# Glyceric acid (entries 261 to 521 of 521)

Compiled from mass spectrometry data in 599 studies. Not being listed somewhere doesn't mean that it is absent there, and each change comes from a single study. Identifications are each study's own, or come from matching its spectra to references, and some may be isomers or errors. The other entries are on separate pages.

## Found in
liver tumor (Mus musculus)	1 study
J2 macrophages (Mus musculus)	1 study
J2 macrophages (Mus musculus with Cowpox virus)	1 study
brown adipocytes (Mus musculus)	1 study
gut contents (Mus musculus)	1 study
intestinal contents (Mus musculus with Escherichia coli)	1 study
stomach (Mus musculus)	1 study
epididymal white adipose tissue (Mus musculus)	1 study
skeletal muscle (Mus musculus)	1 study
visceral white adipose tissue (Mus musculus)	1 study
bone marrow-derived macrophages (Mus musculus)	1 study
embryonic stem cells (Mus musculus)	1 study
prostate (Mus musculus)	1 study
placenta (Mus musculus)	1 study
fetal serum (Mus musculus)	1 study
cerebral cortex (Mus musculus)	1 study
embryonic fibroblasts (Mus musculus)	1 study
striatum (Mus musculus)	1 study
bone marrow monocytes (Mus musculus)	1 study
cultured cells (Mycobacterium tuberculosis)	1 study
leaf (Nicotiana benthamiana)	1 study
leaf (Nicotiana tabacum with Enterobacter hormaechei)	1 study
liver (Oncorhynchus mykiss)	1 study
blood serum (Oreochromis niloticus)	1 study
blood plasma (Oryctolagus cuniculus)	1 study
developing grain (Oryza sativa)	1 study
leaf (Oryza sativa)	1 study
blood plasma (Ovis aries)	1 study
longissimus dorsi muscle (Ovis aries)	1 study
blood serum (Ovis aries)	1 study
rumen contents (Ovis aries)	1 study
fruit (Panax ginseng)	1 study
root (Panicum virgatum with Laccaria bicolor)	1 study
feces (Panthera tigris altaica)	1 study
rhizome (Paris fargesii)	1 study
rhizome (Paris forrestii)	1 study
rhizome (Paris polyphylla)	1 study
rhizome (Paris polyphylla var. yunnanensis)	1 study
hepatopancreas (Penaeus vannamei)	1 study
mycelium (Penicillium italicum)	1 study
cultured cells (Phaeodactylum tricornutum)	1 study
mycelium (Phytophthora nicotianae)	1 study
leaf (Pisum sativum)	1 study
phloem (Populus tremula)	1 study
cambium (Populus tremula)	1 study
expanding xylem (Populus tremula)	1 study
mature xylem (Populus tremula)	1 study
root (Populus trichocarpa)	1 study
root (Populus x canescens)	1 study
root (Populus x canescens with Paxillus involutus)	1 study
cultured cells (Prochlorococcus marinus)	1 study
cultured cells (Proteus mirabilis)	1 study
cultured cells (Prymnesium sp.)	1 study
cultured cells (Pseudomonas umsongensis)	1 study
colon (Rattus norvegicus)	1 study
cecal content (Rattus norvegicus)	1 study
esophagus (Rattus norvegicus)	1 study
kidney (Rattus norvegicus)	1 study
feces (Rhinolophus ferrumequinum)	1 study
bark (Salix integra)	1 study
bark (Salix miyabeana)	1 study
bark (Salix × jiangsuensis)	1 study
shoot (Secale cereale)	1 study
intestine (Seriola dumerili)	1 study
liver (Silurus meridionalis)	1 study
intestinal contents (Siniperca chuatsi)	1 study
leaf (Solanum habrochaites)	1 study
glandular trichome (Solanum habrochaites)	1 study
fruit (Solanum lycopersicum)	1 study
ovary (Solanum lycopersicum)	1 study
leaf (Solanum lycopersicum)	1 study
glandular trichome (Solanum lycopersicum)	1 study
leaf (Solanum tuberosum with Phytophthora infestans)	1 study
whole plant (Spirodela polyrhiza)	1 study
cultured cells (Streptococcus pneumoniae)	1 study
cultured cells (Streptococcus pyogenes)	1 study
cultured cells (Streptomyces virginiae)	1 study
embryo (Strongylocentrotus purpuratus)	1 study
biceps femoris muscle (Sus scrofa)	1 study
cervix (Sus scrofa)	1 study
endometrium (Sus scrofa)	1 study
colon contents (Sus scrofa)	1 study
jejunum (Sus scrofa)	1 study
placenta (Sus scrofa)	1 study
milk (Sus scrofa)	1 study
liver (Sus scrofa)	1 study
longissimus dorsi muscle (Sus scrofa)	1 study
heart (Sus scrofa)	1 study
ileum (Sus scrofa)	1 study
cultured cells (Thalassiosira sp.)	1 study
feces (Trachemys scripta elegans)	1 study
spike (Triticum aestivum)	1 study
grain flour (Triticum aestivum)	1 study
anther (Triticum aestivum with Fusarium graminearum)	1 study
bloodstream form (Trypanosoma brucei)	1 study
berry (Vitis vinifera)	1 study
cane (Vitis vinifera)	1 study
leaf (Withania somnifera)	1 study
cultured cells (Yarrowia lipolytica)	1 study
leaf (Zea mays)	1 study
agricultural soil (microbial community)	1 study
grassland soil (microbial community)	1 study
pasture forage (microbial community)	1 study
compost (microbial community)	1 study
hindgut (microbial community with Apis mellifera)	1 study
anammox biofilm (microbial community)	1 study
plastisphere (microbial community)	1 study
compost (microbial community with Agaricus bisporus)	1 study
rhizosphere (microbial community with Nicotiana tabacum)	1 study
fermented soybean (microbial community with Glycine max)	1 study
fermented vegetable (microbial community with Brassica napus with Allium chrysanthum)	1 study
hot spring microbial mat (microbial community)	1 study
supragingival dental plaque (microbial community with Homo sapiens)	1 study
periphyton (microbial community)	1 study
hindgut (microbial community with Bombus terrestris)	1 study
rhizosphere soil (microbial community with Glycine max)	1 study

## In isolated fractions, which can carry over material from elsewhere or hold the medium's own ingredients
cultured cells, culture medium (Saccharomyces cerevisiae)	2 studies
cultured cells, culture medium (Acinetobacter lwoffii)	1 study
cultured cells, culture medium (Akkermansia muciniphila)	1 study
seedling, exudate (Arabidopsis thaliana)	1 study
leaf surface, surface wash (Arabidopsis thaliana)	1 study
cultured cells, culture medium (Aspergillus fumigatus)	1 study
root apoplastic fluid, culture medium (Brassica rapa with Pseudomonas sp.)	1 study
duodenum, mucus (Camelus bactrianus)	1 study
jejunum, mucus (Camelus bactrianus)	1 study
ileum, mucus (Camelus bactrianus)	1 study
cultured cells, culture medium (Enterococcus faecalis)	1 study
cultured cells, culture medium (Enterococcus faecium)	1 study
cultured cells, cell extract (Escherichia coli)	1 study
cultured cells, outer membrane vesicles (Escherichia coli)	1 study
cell lysate, cell extract (Escherichia coli)	1 study
PANC-1 cells, culture medium (Homo sapiens)	1 study
Ect1/E6E7 cells, culture medium (Homo sapiens)	1 study
Ect1/E6E7 cells, culture medium (Homo sapiens with Acinetobacter lwoffii)	1 study
urine, extracellular vesicles (Homo sapiens)	1 study
Caco-2 cells, culture medium (Homo sapiens)	1 study
red blood cells, erythrocytes (Homo sapiens)	1 study
leaf, apoplast (Hordeum vulgare)	1 study
leaf, apoplast (Hordeum vulgare with Xanthomonas translucens)	1 study
cultured cells, culture medium (Lacticaseibacillus rhamnosus)	1 study
cultured cells, outer membrane vesicles (Lactococcus lactis)	1 study
cultured cells, culture medium (Marinobacter adhaerens)	1 study
root exudate, culture medium (Medicago sativa)	1 study
cultured cells, culture medium (Morganella morganii)	1 study
MSIE cells, culture medium (Mus musculus)	1 study
root, root exudates (Musa acuminata)	1 study
cultured cells, culture medium (Providencia stuartii)	1 study
cultured cells, culture medium (Pseudarthrobacter oxydans)	1 study
cultured cells, culture medium (Rhizopus microsporus)	1 study
cultured cells, extracellular vesicles (Shewanella oneidensis)	1 study
cultured cells, culture medium (Streptomyces sp. HU2014)	1 study
cultured cells, culture medium (Trypanosoma congolense)	1 study
culture medium (Trypanosoma congolense)	1 study
synthetic bacterial community culture, culture medium (microbial community)	1 study

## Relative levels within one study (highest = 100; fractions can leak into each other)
Capsicum annuum: seed 100, placenta 19, fruit stalk 18, calyx 17, down to pericarp 11
Populus tremula: cambium 100, expanding xylem 84, phloem 74, mature xylem 50

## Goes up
adenine-induced chronic kidney disease (0.2% adenine diet, 6 weeks) vs normal diet, in blood plasma of adult female C57BL/6 mice: 1.6-fold (n=6)
1 h after alpelisib vs baseline, on chow, in blood serum of mice: 1.5-fold (n=5)
low florfenicol vs none, both with PLA microplastics, in Auxenochlorella pyrenoidosa cells from 60-day co-cultures with lake-water bacteria: 5.5-fold (n=3)
1 mM L-asparagine vs unsupplemented, both ASN2 deletion, in Candida glabrata cells cultured in DMEM for 3 h: 8-fold (n=6)
confrontation culture with fungal pathogen vs KH13 grown alone, in mycelium of Streptomyces strain KH13 (Streptomyces virginiae) scraped from CPDA plates: 1.7-fold (n=3)
atg1Δ vs ATG1-complemented, 72 h after inoculation, in Candida albicans cells grown in YPD batch culture: 760-fold (n=3)
spxB mutant vs wild type, in Streptococcus pneumoniae D39 cells grown in chemically defined medium: 2.5-fold (n=6)
spxB lctO double mutant vs wild type, in Streptococcus pneumoniae D39 cells grown in chemically defined medium: 1.6-fold (n=6)
tylosin-selected macrolide-resistant strain vs sensitive parent strain, in Streptococcus suis ATCC 700794 cells grown in Todd-Hewitt broth to exponential phase: 2.4-fold (n=6)
sarafloxacin-resistant vs sarafloxacin-susceptible line, in Salmonella enterica serovar Typhimurium CICC21484 cells grown in LB to exponential phase: 2.5-fold (n=6)
30% alcohol (8 weeks) vs no alcohol, in duodenal contents of male C57BL/6 mice: 1.8-fold (n=6)
Pkm2 knockout (4-hydroxytamoxifen-induced Cre-ER) vs wild type, in immortalized mouse embryonic fibroblasts (Pkm2 floxed, Cre-ER): 1.7-fold (n=4)
preventive D-lactate-free probiotic vs none, both with DSS colitis, in feces of adult C57BL/6J mice: 1.5-fold (n=10)
therapeutic D-lactate-free probiotic vs none, both with DSS colitis, in feces of adult C57BL/6J mice: 1.6-fold (n=10)
inflammatory bowel disease vs healthy controls, in human feces: 4-fold (n=43)
myocardial ischemia-reperfusion (infarct border zone) vs sham, in left ventricular myocardium of male C57BL/6J mice: 1.7-fold (n=8)
24 h fasting vs ad libitum feeding, in intestinal contents of male C57BL/6J mice: 2.4-fold (n=5)
high-fat diet vs control diet, in intestinal contents of largemouth bass (Micropterus salmoides): 3.3-fold (n=6)
cowpox virus infection (MOI 0.5, 24 h) vs uninfected, in immortalized mouse J2 macrophages: 1.5-fold (n=6)
glo1/akr1a1a double knockout vs wild type, in whole zebrafish larvae at 4 days post fertilization: 1.8-fold (n=4)
L4 larvae (from dolphin) vs L3 larvae (from hake), in whole larvae of the parasitic nematode Anisakis simplex: 12-fold (n=4)
P. infestans 96 hpi vs before inoculation, susceptible cultivar Favorita, in leaves of potato (Solanum tuberosum) plantlets: 25-fold (n=6)
P. infestans 96 hpi vs before inoculation, resistant cultivar Ziyun No.1, in leaves of potato (Solanum tuberosum) plantlets: 2.6-fold (n=6)
methylation-defective PKM2 (3RK) vs wild-type PKM2, both re-expressed in PKM2 knockout cells, in human MCF-7 breast cancer cells: 1.6-fold (n=4)
2E,4E-decadienoic acid (35 µg/mL, 24 h) vs untreated, in mycelia of Phytophthora nicotianae strain JM01 grown in oat liquid medium: 1.7-fold (n=6)
rsl2 rsl4 double mutant vs wild type Col-0, in roots of soil-grown Arabidopsis thaliana plants: 2.8-fold (n=3)
6 days of water withholding vs well watered, wild type, in roots of 4-week-old soil-grown Arabidopsis thaliana plants: 4.9-fold (n=5)
NaCl up to 150 mM vs no added salt, in shoots of Lotus burttii B303 plants: 3.3-fold (n=6)
NaCl up to 150 mM vs no added salt, in shoots of Lotus tenuis var. La Esmeralda plants: 2.6-fold (n=6)
gradual NaCl stress up to 150 mM vs control, in shoots of Lotus burttii B303 plants: 2.2-fold (n=6)
gradual NaCl stress up to 150 mM vs control, in shoots of Lotus japonicus Gifu B-129 plants: 2-fold (n=6)
gradual NaCl stress up to 150 mM vs control, in shoots of Lotus japonicus MG-20 plants: 1.8-fold (n=6)
gradual NaCl stress up to 150 mM vs control, in shoots of Lotus tenuis var. La Esmeralda plants: 2.3-fold (n=6)
gradual NaCl up to 150 mM vs no added salt, in shoots of Lotus burttii B303 plants: 1.9-fold (n=6)
gradual NaCl up to 150 mM vs no added salt, in shoots of Lotus tenuis var. La Esmeralda plants: 1.8-fold (n=6)
6 days of water withholding vs well watered, wild type, in shoots of 4-week-old soil-grown Arabidopsis thaliana plants: 1.6-fold (n=5)
embryonic day 21 vs embryonic day 15, in skin of female Yulin black duck embryos: 2.3-fold (n=6)
chronic venous ulcer edge vs unwounded skin, in skin biopsies from the lower leg of older human adults: 1.6-fold (n=9)
TCDD 30 µg/kg vs sesame oil vehicle (every 4 days, day 26), in urine of female C57BL/6 mice: 1.7-fold (n=4)
high sugar diet (7 days) vs control diet, both refed with glucose, in bodies (thorax and abdomen) of adult male Drosophila melanogaster (w1118CS): 2.6-fold (n=5)
1 µM coronatine from day 0 vs untreated, harvested on day 32, in whole plants of Lemna paucicostata (Lemna aequinoctialis) grown in liquid half-strength MS medium: 1.7-fold (n=4)

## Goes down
cisplatin (10 µM, 24 h) vs control, in cisplatin-resistant human A2780/DDP ovarian cancer cells: 3.6-fold (n=3)
podophyllotoxin (20 mg/kg/day) vs control, in serum of Sprague-Dawley rats: 2.2-fold (n=7)
acoziborole vs untreated, wild-type cells, in cultured bloodstream-form Trypanosoma brucei Lister 427 cells: 1.6-fold (n=4)
high-fat diet vs normal chow, both under normal light/dark cycle, in cecal contents of male C57BL/6J mice: 2.8-fold (n=6)
left-sided tubular adenocarcinoma vs matched normal colon, in left colon tissue from colorectal cancer patients: 6.2-fold (n=10)
pvdA deletion vs wild type, both grown with 2.0 mg/L cadmium, in cells of Pseudomonas umsongensis strain CR14: 1.8-fold (n=6)
ASN2 deletion vs wild type, in Candida glabrata cells cultured in DMEM for 3 h: 6.2-fold (n=6)
72 h vs 24 h after inoculation (after glucose depletion), ATG1-complemented strain, in Candida albicans cells grown in YPD batch culture: 140-fold (n=3)
pooled human serum vs RPMI medium (2 h), in cells of the clinical Escherichia coli isolate MS14386: 1.9-fold (n=6)
pooled human serum vs RPMI 1640 medium, in cells of Streptococcus pyogenes strain HKU419 (M1T1): 2.4-fold (n=6)
pooled human serum vs RPMI 1640 medium, in cells of Streptococcus pyogenes strain 5448 (M1T1): 2.9-fold (n=6)
pooled human serum vs RPMI 1640 medium, in cells of Streptococcus pyogenes strain PS006 (M28): 10-fold (n=6)
pooled human serum vs RPMI 1640 medium, in cells of Streptococcus pyogenes strain PS003 (M77): 24-fold (n=6)
growth rate 0.2/h vs 0.1/h, both nitrogen-limited, in Saccharomyces cerevisiae FY1679 cells from chemostat cultures: 2-fold (n=3)
growth rate 0.2/h vs 0.1/h, both phosphate-limited, in Saccharomyces cerevisiae FY1679 cells from chemostat cultures: 3.4-fold (n=3)
growth rate 0.2/h vs 0.1/h, both sulphate-limited, in Saccharomyces cerevisiae FY1679 cells from chemostat cultures: 2.1-fold (n=3)
E. coli-conditioned vs fresh DMEM/F12 medium, in DMEM/F12 culture medium: 27-fold (n=5)
elevated temperature vs ambient, superior spikelets at 30 days after flowering, in dehulled developing grains from superior spikelets of field-grown rice: 1.5-fold (n=6)
oral live C. muridarum vs SPG control, day 7, in feces of female C57BL/6J mice: 3.9-fold (n=6)
post-cholecystectomy diarrhea vs healthy, in human stool: 1.8-fold (n=17)
DSS-induced colitis vs untreated control, in feces of adult C57BL/6J mice: 1.8-fold (n=8)
antibiotic cocktail (3 days) vs untreated, in faeces of 8-week-old male C57BL/6 mice: 2.4-fold (n=38)
antibiotic treatment vs untreated, in feces of female C57BL/6J mice: 3.3-fold (n=8)
day 5 pre-fermentation vs day 0 steamed beans, in black soybeans during Sojae Semen Praeparatum fermentation: 2.7-fold (n=3)
day 20 post-fermentation vs day 0 steamed beans, in black soybeans during Sojae Semen Praeparatum fermentation: 4.5-fold (n=3)
fermentation day 5 vs day 0, in Huang Suan fermented vegetable made from young rapeseed pods and Allium chrysanthum: 5.1-fold (n=3)
fermentation day 10 vs day 0, in Huang Suan fermented vegetable made from young rapeseed pods and Allium chrysanthum: 3.3-fold (n=3)
fermentation day 15 vs day 0, in Huang Suan fermented vegetable made from young rapeseed pods and Allium chrysanthum: 3.2-fold (n=3)
fermentation day 20 vs day 0, in Huang Suan fermented vegetable made from young rapeseed pods and Allium chrysanthum: 2.9-fold (n=3)
250 vs 0 kg N/ha applied nitrogen, ADAS Rosemaund 2014, in groats of field-grown oat (Avena sativa) cultivars Balado, Gerald, Mascani and Tardis: 1.8-fold (n=11)
hd4 mutant vs wild type, in dehusked grain of Hassawi red rice (Oryza sativa): 1.8-fold (n=3)
multiplex Hd2/Hd4/Hd5/GS3/GN1a/Sd1 mutant vs wild type, in dehusked grain of Hassawi red rice (Oryza sativa): 1.6-fold (n=3)
hemocyanin RNAi knockdown vs EGFP dsRNA control, in hepatopancreas of Pacific white shrimp (Penaeus vannamei): 2.4-fold (n=10)
48 h re-watering vs 96 h PEG-6000 osmotic stress, in leaves of Zea mays B73 seedlings: 1.6-fold (n=3)
night (3 am) vs day (3 pm) harvest, in fully expanded leaves of 2-year-old Agave americana var. marginata plants: 2.4-fold (n=3)
night (3 am, 18 h after lights-on) vs day (3 pm, 6 h after lights-on) harvest, in rosette leaves of Arabidopsis thaliana Col-0 plants grown 3 weeks on soil: 3.4-fold (n=3)
P. syringae DC3000 vs mock (72 h), wild type Col-0, in leaves of 5-week-old Arabidopsis thaliana plants (Col-0 background): 2.5-fold (n=4)
P. syringae DC3000 vs mock (72 h), med16 mutant, in leaves of 5-week-old Arabidopsis thaliana plants (Col-0 background): 2.5-fold (n=4)
med16 mutant vs wild type, both 72 h after P. syringae infection, in leaves of 5-week-old Arabidopsis thaliana plants (Col-0 background): 1.6-fold (n=4)
56 days (pod filling) vs 42 days (flowering), uninoculated, in youngest fully developed leaves of pea (Pisum sativum cv. Finale) plants grown under phosphate deficiency: 11-fold (n=6)
drought (15–20% soil water content) vs well-watered, same accessions, in leaves of young glasshouse-grown Camelina sativa plants from a diversity panel of accessions: 1.9-fold (n=34)
30% fish meal replaced by Candida utilis vs basal fish meal diet, in liver of juvenile southern catfish (Silurus meridionalis): 2-fold (n=5)
intermittent fasting vs control, in liver tissue of mice with MAFLD-associated hepatocellular carcinoma: 2-fold (n=5)
winter vs summer, in needles of mature Cryptomeria fortunei trees: 1.9-fold (n=3)
6 months vs 0 months of storage at 2 °C, cultivar Yanshanzaofeng, in kernels of Chinese chestnut (Castanea mollissima) nuts stored at 2 °C: 2.7-fold (n=3)
KMT9α siRNA knockdown vs control siRNA (72 h), in human PC-3M prostate cancer cells: 3.2-fold (n=6)
Hi-MYC vs wild type, both on control diet, in dorsolateral prostate lobes of 24-week-old FVB mice: 1.8-fold (n=6)
42 vs 28 days after flowering, cultivar Nipponbare, in developing grains of field-grown rice (Oryza sativa): 1.6-fold (n=4)
14 vs 7 days after flowering, cultivar 9311, in developing grains of field-grown rice (Oryza sativa): 6.3-fold (n=4)
200 mM NaCl (24 h) vs no NaCl, wild type, in whole 11-day-old Arabidopsis thaliana seedlings grown on agar plates: 3.6-fold (n=3)
ahp2,3,5 triple mutant vs wild type, without NaCl, in whole 11-day-old Arabidopsis thaliana seedlings grown on agar plates: 3.2-fold (n=3)
arr1,10,12 triple mutant vs wild type, without NaCl, in whole 11-day-old Arabidopsis thaliana seedlings grown on agar plates: 5.7-fold (n=3)
gradual NaCl up to 150 mM vs no added salt, in shoots of Lotus uliginosus LE G27 plants: 2.2-fold (n=5)
75 mM NaCl from germination vs no salt, in shoots of 28-day-old soil-grown Lotus japonicus Gifu plants: 3.1-fold (n=6)
50 mM NaCl from germination vs no salt, in shoots of 28-day-old soil-grown Lotus japonicus Gifu plants: 1.7-fold (n=7)
75 mM NaCl from germination vs no salt, in shoots of 28-day-old soil-grown Lotus japonicus Gifu plants: 3.4-fold (n=5)
acute wound edge day 1 vs unwounded skin, in skin biopsies from the lower leg of older human adults: 1.6-fold (n=13)
CE3130 scion vs CE3027 scion, both on CE3027 rootstock, in tubers of greenhouse-grown diploid potato lines: 3.2-fold (n=5)
ultra-processed diet vs unprocessed diet (2 weeks each, crossover), in urine (spot and 24-h) of adults in an inpatient feeding trial: 2.9-fold (n=20)

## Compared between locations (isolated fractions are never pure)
placenta vs pericarp, in Capsicum annuum: 1.7-fold higher (n=3)
red blood cells vs plasma, in Homo sapiens: 2.1-fold lower (n=3)
root tip vs mature leaf, in Kalanchoe fedtschenkoi: 12-fold lower (n=3)
seed vs pericarp, in Capsicum annuum: 9.3-fold higher (n=3)
stem vs mature leaf, in Kalanchoe fedtschenkoi: 37-fold lower (n=3)